## Negative-mode leaf metabolite profiles of two Kandelia obovata populations through a simulated cold wave

Seedlings of the mangrove Kandelia obovata from a southern population (Quanzhou, Fujian) and a northern one (Wenzhou, Zhejiang) were grown side by side and then taken through a stepwise cold wave in incubators. The temperature went 8, 4, 0 and then -4 °C (freezing), followed by recovery at 0 and 4 °C, and the second mature leaf was sampled at each stage. The study describes the Zhejiang population as the more freeze-tolerant of the two.

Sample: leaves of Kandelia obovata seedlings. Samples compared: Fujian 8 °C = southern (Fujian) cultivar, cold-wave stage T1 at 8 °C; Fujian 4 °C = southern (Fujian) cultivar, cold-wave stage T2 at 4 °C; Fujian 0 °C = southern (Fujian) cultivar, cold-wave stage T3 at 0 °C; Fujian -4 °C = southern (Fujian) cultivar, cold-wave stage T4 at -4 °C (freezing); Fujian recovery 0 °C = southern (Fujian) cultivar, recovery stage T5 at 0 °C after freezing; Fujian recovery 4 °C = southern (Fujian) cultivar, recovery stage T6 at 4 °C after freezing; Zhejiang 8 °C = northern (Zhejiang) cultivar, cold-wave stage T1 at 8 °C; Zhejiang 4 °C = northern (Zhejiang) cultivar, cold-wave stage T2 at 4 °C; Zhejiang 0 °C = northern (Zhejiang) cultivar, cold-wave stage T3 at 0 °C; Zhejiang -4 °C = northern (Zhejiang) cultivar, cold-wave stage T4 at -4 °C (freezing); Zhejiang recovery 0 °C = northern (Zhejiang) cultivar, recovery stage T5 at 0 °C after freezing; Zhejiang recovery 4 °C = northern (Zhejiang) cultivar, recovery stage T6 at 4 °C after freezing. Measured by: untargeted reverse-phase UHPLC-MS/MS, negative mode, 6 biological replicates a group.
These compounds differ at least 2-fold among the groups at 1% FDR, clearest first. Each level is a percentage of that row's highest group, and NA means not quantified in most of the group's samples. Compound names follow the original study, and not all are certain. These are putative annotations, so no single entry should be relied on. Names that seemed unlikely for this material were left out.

Molecule,Fujian 8 °C,Fujian 4 °C,Fujian 0 °C,Fujian -4 °C,Fujian recovery 0 °C,Fujian recovery 4 °C,Zhejiang 8 °C,Zhejiang 4 °C,Zhejiang 0 °C,Zhejiang -4 °C,Zhejiang recovery 0 °C,Zhejiang recovery 4 °C
Aspartic acid,58,44,15,9,9,16,100,89,10,2,1,<1
Glutamic acid,99,95,43,33,17,19,100,89,43,3,2,<1
LPE 18:3,3,4,4,5,10,6,3,4,4,31,62,100
LPE 18:2,5,5,5,7,10,6,4,5,6,29,58,100
Azelaic acid,8,8,10,11,10,11,8,9,11,23,76,100
LPE 16:0,5,6,8,10,13,7,4,6,8,44,57,100
"9,10,13-TriHOME",8,8,12,11,11,14,9,12,13,30,48,100
LPG 16:0,11,11,9,13,12,14,9,13,15,64,58,100
Glutamine,56,49,43,19,25,23,100,98,61,26,10,2
LPG 18:1,10,11,7,10,9,7,7,17,11,66,60,100
Succinic acid,100,78,50,31,31,44,86,70,45,25,25,24
LPI 18:2,20,20,36,26,25,34,30,43,34,50,61,100
S-Adenosylhomocysteine,17,36,33,35,27,19,25,37,43,100,98,65
Malic acid,100,84,32,28,34,34,68,58,26,23,16,15
Glyceric acid,69,100,87,48,49,60,89,98,81,65,59,66
Phenylalanine,65,76,100,59,42,49,81,86,76,75,79,92

Lysophospholipids (LPE 18:3, 18:2 and 16:0, LPG 16:0 and 18:1) and the oxylipin 9,10,13-TriHOME stay low in Fujian leaves. In Zhejiang leaves they rise sharply at -4 °C and peak at the 4 °C recovery stage. Aspartic and glutamic acid fall as temperature drops in both populations, nearly to nothing in Zhejiang from freezing onward.